**PE O-16:1_18:2**

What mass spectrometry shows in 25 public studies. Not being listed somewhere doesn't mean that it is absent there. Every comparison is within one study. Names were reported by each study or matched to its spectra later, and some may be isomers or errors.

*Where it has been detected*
* blood serum (Homo sapiens) | 5 studies
* heart (Mus musculus) | 3 studies
* blood plasma (Bos taurus) | 2 studies
* blood plasma (Homo sapiens) | 2 studies
* kidney marrow (Danio rerio) | 1 study
* colorectal tumor (Homo sapiens) | 1 study
* breast cancer xenograft (Homo sapiens with Mus musculus) | 1 study
* breast cancer xenograft (Homo sapiens with Mus musculus with Gallus gallus) | 1 study
* LIM1215 cells (Homo sapiens) | 1 study
* cecal contents (Mus musculus) | 1 study
* bone marrow-derived dendritic cells (Mus musculus) | 1 study
* cancer-associated adipocytes (Mus musculus) | 1 study
* bone marrow-derived osteoclasts (Mus musculus) | 1 study
* inguinal white adipose tissue (Mus musculus) | 1 study
* liver (Mus musculus) | 1 study
* subcutaneous adipose tissue (Mus musculus) | 1 study
* kidney (Mus musculus) | 1 study
* megakaryocytes (Mus musculus) | 1 study

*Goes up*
* citrate blood plasma from adults | critical vs non-critical COVID-19 | 1.9-fold (n=18)
* megakaryocytes from bone marrow of C57BL/6J mice | FSG67 vs DMSO vehicle, both 7 days with thrombopoietin | 6.3-fold (n=3)
* megakaryocytes from bone marrow of C57BL/6J mice | Triacsin C vs DMSO vehicle, both 7 days with thrombopoietin | 9.7-fold (n=3)

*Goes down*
* megakaryocytes from bone marrow of C57BL/6J mice | day 7 thrombopoietin culture vs freshly isolated day 0 | 8.7-fold (n=3)